# 2-Methylbutyl acetate

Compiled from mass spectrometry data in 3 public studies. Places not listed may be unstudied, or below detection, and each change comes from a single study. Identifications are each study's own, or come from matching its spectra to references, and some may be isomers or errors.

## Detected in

  fruit (Cucumis melo) [1 study]
  wine (Vitis vinifera with Saccharomyces cerevisiae with Torulaspora delbrueckii with Lachancea thermotolerans with Pichia kluyveri with Metschnikowia pulcherrima with Starmerella bacillaris with Kazachstania aerobia) [1 study]

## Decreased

  model smear-ripened cheese made from pasteurized cow's milk with a defined yeast and bacterial community; Debaryomyces hansenii omitted vs complete community, day 24: 4.3-fold (n=3, technical repeats)
  model smear-ripened cheese made from pasteurized cow's milk with a defined yeast and bacterial community; Debaryomyces hansenii omitted vs complete community, day 31: 4.9-fold (n=3, technical repeats)